Title: Kidney lipids across standard chow, high-fat diet and high-fat diet with avasimibe in female mice, both ion modes

Female C57BL/6J mice aged 8 months received standard chow, a high-fat diet (HFD-32), or the high-fat diet containing 0.01% avasimibe for about four weeks, and their kidney lipids were profiled by untargeted LC-MS/MS. Avasimibe blocks sterol O-acyltransferases, which form cholesteryl esters from cholesterol and fatty acids. The authors proposed that these esters link a high-fat diet to inflammation and tertiary lymphoid tissue in injured kidneys.

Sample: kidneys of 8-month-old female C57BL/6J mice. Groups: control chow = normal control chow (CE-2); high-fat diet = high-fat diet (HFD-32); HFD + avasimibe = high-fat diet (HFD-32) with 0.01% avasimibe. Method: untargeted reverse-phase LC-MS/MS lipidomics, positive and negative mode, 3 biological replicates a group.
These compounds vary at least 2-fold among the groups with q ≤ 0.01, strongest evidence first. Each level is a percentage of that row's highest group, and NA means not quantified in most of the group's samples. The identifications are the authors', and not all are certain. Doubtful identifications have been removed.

• BMP 18:1_18:1  control chow = 9, high-fat diet = 73, HFD + avasimibe = 100
• PC 16:0_20:5  control chow = 100, high-fat diet = 12, HFD + avasimibe = 11
• LPC 20:5  control chow = 100, high-fat diet = 12, HFD + avasimibe = 11
• FA 20:5  control chow = 100, high-fat diet = 37, HFD + avasimibe = 14
• PE 16:0_20:5  control chow = 100, high-fat diet = 12, HFD + avasimibe = 12
• PE 18:0_20:5  control chow = 100, high-fat diet = 20, HFD + avasimibe = 25
• BMP 18:1_18:2  control chow = 17, high-fat diet = 71, HFD + avasimibe = 100
• CE 20:4  control chow = 23, high-fat diet = 100, HFD + avasimibe = 39
• BMP 18:1_22:6  control chow = 30, high-fat diet = 74, HFD + avasimibe = 100
• CE 16:1  control chow = 100, high-fat diet = 69, HFD + avasimibe = 26
• TG 16:0_22:6_22:6  control chow = 100, high-fat diet = 50, HFD + avasimibe = 17
• PE 16:1_18:2  control chow = 100, high-fat diet = 29, HFD + avasimibe = 34
• CE 22:6  control chow = 64, high-fat diet = 100, HFD + avasimibe = 29
• PC 18:1_18:1  control chow = 37, high-fat diet = 88, HFD + avasimibe = 100
• PI 18:0_20:3  control chow = 100, high-fat diet = 37, HFD + avasimibe = 71
• PE 18:2_18:2  control chow = 100, high-fat diet = 34, HFD + avasimibe = 47
• PE 18:1_22:5  control chow = 29, high-fat diet = 97, HFD + avasimibe = 100
• PC 18:0_20:5  control chow = 100, high-fat diet = 36, HFD + avasimibe = 35
• PC O-18:1_18:1  control chow = 34, high-fat diet = 80, HFD + avasimibe = 100
• PS 16:0_18:2  control chow = 100, high-fat diet = 37, HFD + avasimibe = 52
• PC 18:2_18:2  control chow = 100, high-fat diet = 34, HFD + avasimibe = 47
• TG 18:2_18:2_22:6  control chow = 100, high-fat diet = 58, HFD + avasimibe = 22
• FA 22:5  control chow = 100, high-fat diet = 54, HFD + avasimibe = 38
• PE 16:0_18:2  control chow = 100, high-fat diet = 37, HFD + avasimibe = 53
• PE P-18:0_22:4  control chow = 43, high-fat diet = 92, HFD + avasimibe = 100
• PS 18:1_20:4  control chow = 100, high-fat diet = 43, HFD + avasimibe = 44
• PE 18:0_18:2  control chow = 100, high-fat diet = 42, HFD + avasimibe = 61
• PE 18:0_22:5  control chow = 100, high-fat diet = 42, HFD + avasimibe = 47
• TG 18:1_20:4_22:6  control chow = 100, high-fat diet = 84, HFD + avasimibe = 34
• LPC 18:2  control chow = 100, high-fat diet = 44, HFD + avasimibe = 42
• PE 18:0_20:3  control chow = 100, high-fat diet = 45, HFD + avasimibe = 76
• PC 16:0_20:3  control chow = 100, high-fat diet = 44, HFD + avasimibe = 73
• PC 18:0_20:3  control chow = 100, high-fat diet = 43, HFD + avasimibe = 71
• TG 18:1_22:6_22:6  control chow = 96, high-fat diet = 100, HFD + avasimibe = 31
• PI 18:0_18:2  control chow = 100, high-fat diet = 46, HFD + avasimibe = 58
• PE 16:1_20:4  control chow = 100, high-fat diet = 57, HFD + avasimibe = 42
• PC 16:1_18:2  control chow = 100, high-fat diet = 43, HFD + avasimibe = 44
• LPC 16:1  control chow = 100, high-fat diet = 65, HFD + avasimibe = 45
• PC 18:0_22:5  control chow = 41, high-fat diet = 100, HFD + avasimibe = 90
• PC O-18:1_16:0  control chow = 49, high-fat diet = 98, HFD + avasimibe = 100
• TG 16:0_16:0_22:6  control chow = 100, high-fat diet = 67, HFD + avasimibe = 39
• TG 18:0_20:4_22:6  control chow = 100, high-fat diet = 91, HFD + avasimibe = 46

CE 20:4 and CE 22:6 peak on the high-fat diet and are much lower with avasimibe. CE 16:1 is highest on chow but is also lowest with avasimibe. Eicosapentaenoate-containing phospholipids are highest on chow, while bis(monoacylglycero)phosphate species rise on both high-fat diets, most with avasimibe. Several docosahexaenoate-rich triacylglycerols are lowest in the avasimibe group.